== Culture supernatant of human VK2/E6E7 vaginal epithelial cells exposed to live Lactobacillus crispatus versus unexposed cells ==

VK2/E6E7 is an immortalized human vaginal epithelial cell line, grown here in antibiotic-free keratinocyte serum-free medium. Cells were exposed to live Lactobacillus crispatus, a species typical of a healthy, Lactobacillus-dominant vaginal microbiome, at 10^7 CFU per well for 24 hours. The culture medium was then profiled for small molecules and compared with medium from cells left unexposed. Because live bacteria share the well, metabolites can come from the bacteria, the host cells or both.

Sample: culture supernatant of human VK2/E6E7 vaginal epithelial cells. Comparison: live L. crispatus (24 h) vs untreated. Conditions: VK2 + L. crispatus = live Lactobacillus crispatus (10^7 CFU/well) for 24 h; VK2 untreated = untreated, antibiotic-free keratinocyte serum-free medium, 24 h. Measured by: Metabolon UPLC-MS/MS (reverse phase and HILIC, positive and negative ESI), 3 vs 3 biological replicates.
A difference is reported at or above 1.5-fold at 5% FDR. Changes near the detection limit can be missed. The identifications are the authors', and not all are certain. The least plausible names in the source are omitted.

Of 171 compounds compared, 9 were higher and 2 lower in “VK2 + L. crispatus” than in “VK2 untreated”.

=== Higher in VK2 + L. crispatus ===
  Succinic acid | 10-fold, 3/3 agree
  4-Hydroxyphenyllactic acid | 6.6-fold, 3/3 agree
  N-Formylmethionine | 3.8-fold, 3/3 agree
  Mannitol or Sorbitol | 3-fold, 3/3 agree
  N-Acetylaspartic acid | 2.7-fold, 3/3 agree
  2-Hydroxy-3-methylbutyric acid | 1.7-fold, 3/3 agree

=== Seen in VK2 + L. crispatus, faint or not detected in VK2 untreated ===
  Phenyllactic acid | 3/3 replicates
  2-Hydroxyisocaproic acid | 3/3 replicates
  Ribulose or Xylulose | 3/3 replicates

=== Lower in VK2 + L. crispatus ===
  Cysteine-glutathione disulfide | 1.8-fold, 3/3 agree
  Phe-Gly | 1.8-fold, 2/2 agree

The rising compounds include phenyllactate, 4-hydroxyphenyllactate, 2-hydroxyisocaproate and 2-hydroxy-3-methylbutyrate, hydroxy acids that lactic acid bacteria make from aromatic and branched-chain amino acids, along with succinate and N-formylmethionine. Medium incubated with L. crispatus alone, without epithelial cells, shows the same shift, so these differences mostly reflect bacterial metabolism rather than a response of the vaginal cells.